Anthocyanins detected in juice from control Concord grapes (Vitis labrusca) grown in southeastern Brazil

Concord grapes (Vitis labrusca) from a vineyard in Caldas, in the highlands of southeastern Brazil, were made into juice with a steam juicer and hot-bottled. The vines were sprayed with water only, as controls in an experiment that tested whether methyl jasmonate, an elicitor of phenolic biosynthesis, improves grape pigmentation under a subtropical climate.

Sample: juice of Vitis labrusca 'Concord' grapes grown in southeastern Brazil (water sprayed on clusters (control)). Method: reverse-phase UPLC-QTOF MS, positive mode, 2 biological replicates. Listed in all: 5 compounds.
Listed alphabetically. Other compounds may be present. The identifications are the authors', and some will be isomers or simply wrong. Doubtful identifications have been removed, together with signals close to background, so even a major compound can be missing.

- Cyanidin 3-glucoside
- Delphinidin 3-glucoside
- Malvidin 3-glucoside
- Peonidin 3-glucoside
- Petunidin 3-glucoside

All five common anthocyanidin 3-monoglucosides of grapes were detected: those of cyanidin, delphinidin, malvidin, peonidin and petunidin. They differ only in how the B-ring is hydroxylated and methylated.